**PS 38:0**

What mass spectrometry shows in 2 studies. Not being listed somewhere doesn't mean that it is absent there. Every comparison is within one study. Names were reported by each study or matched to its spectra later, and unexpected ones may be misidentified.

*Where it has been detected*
heart (Mus musculus)  1 study
fruit pericarp (Solanum lycopersicum)  1 study
leaf (Solanum lycopersicum)  1 study